Title: Polar metabolites detected in mouse hearts during warm and cold ischaemia (ZIC-HILIC LC-MS)

Whole hearts from female C57BL/6 mice were either frozen while still beating as a normoxic control, or excised and held under warm ischaemia at body temperature or cold ischaemia in University of Wisconsin preservation solution near 2 °C before freeze-clamping. Polar metabolites were extracted and identified by hydrophilic interaction chromatography coupled to Orbitrap mass spectrometry. Cold storage is used in transplantation to slow metabolism, while warm ischaemia is thought to drive accumulation of metabolites such as succinate that damage the heart on reperfusion. The list gathers names found across all conditions, with no amounts.

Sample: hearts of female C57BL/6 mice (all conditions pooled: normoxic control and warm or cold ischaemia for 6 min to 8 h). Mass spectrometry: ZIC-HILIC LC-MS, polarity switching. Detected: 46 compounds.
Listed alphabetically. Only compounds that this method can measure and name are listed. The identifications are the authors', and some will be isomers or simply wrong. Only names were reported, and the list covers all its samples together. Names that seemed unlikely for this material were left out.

  2-Hydroxyglutaric acid
  3-Hydroxybutyric acid
  Acetylcholine
  Aconitic acid
  Adenine
  Adenosine
  Alanine
  Arginine
  Argininosuccinic acid
  Asparagine
  Aspartic acid
  Choline
  Citrulline
  Creatinine
  Dihydrothymine
  Fumaric acid
  GABA
  Glutamic acid
  Glutamine
  Glutathione
  Glycerophosphocholine
  Glycine
  Histamine
  Histidine
  Hypotaurine
  Hypoxanthine
  Itaconic acid
  Lactic acid
  Leucine
  Lysine
  Malic acid
  Methionine
  Ornithine
  Phenylalanine
  Phosphocholine
  Pyroglutamic acid
  Sarcosine
  Serine
  Succinic acid
  Threonine
  Tryptophan
  Tyrosine
  Urea
  Uric acid
  Valine
  Xanthine

The list covers citric acid cycle intermediates (succinate, fumarate, malate, aconitate), purine breakdown products (adenosine, hypoxanthine, xanthine, uric acid) and urea cycle-related compounds (citrulline, ornithine, argininosuccinate), alongside common amino acids. Because the conditions are pooled, the presence of a name does not indicate which state it came from.